**TG 18:0_18:1_18:2**

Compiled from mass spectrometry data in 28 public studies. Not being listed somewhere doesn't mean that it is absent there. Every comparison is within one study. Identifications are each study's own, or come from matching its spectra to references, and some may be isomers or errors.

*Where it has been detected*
- blood plasma (Homo sapiens): 4 studies
- liver (Mus musculus): 4 studies
- blood serum (Homo sapiens): 2 studies
- coelomic fluid (Azumapecten farreri): 1 study
- seed (Coffea arabica): 1 study
- kidney marrow (Danio rerio): 1 study
- blood serum (Gallus gallus): 1 study
- LIM1215 cells (Homo sapiens): 1 study
- gingiva (Homo sapiens): 1 study
- skin wound (Mus musculus): 1 study
- blood plasma (Mus musculus): 1 study
- heart (Mus musculus): 1 study
- skin (Mus musculus): 1 study
- hepatocytes (Mus musculus): 1 study
- colon contents (Mus musculus): 1 study
- colon contents (Mus musculus with Toxoplasma gondii): 1 study
- kidney (Mus musculus): 1 study
- cerebral cortex (Mus musculus): 1 study
- backfat (Sus scrofa): 1 study
- liver (Sus scrofa): 1 study
- larva (Tenebrio molitor): 1 study

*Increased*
- interscapular brown adipose tissue of mice | high-MUFA diet vs low-fat diet, both at room temperature | 2.4-fold (n=5)
- kidneys of 8-month-old female C57BL/6J mice | high-fat diet vs normal control chow | 3.8-fold (n=3)

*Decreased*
- colonic contents of female C57BL/6J mice | acute Toxoplasma gondii ME49 infection (day 10) vs PBS-gavaged uninfected | 5.4-fold (n=6)
- human gingival tissue biopsies | periodontitis vs periodontally healthy | 1.6-fold (n=32)
- adipocytes differentiated in culture from Ovis aries preadipocytes | ACSL1 shRNA knockdown vs control shRNA | 1.9-fold (n=6)
- donor T follicular helper cells sorted from spleens of mouse recipients 8 days after LCMV infection | Acaca deficiency vs control, day 8 after LCMV infection | 1.8-fold (n=4)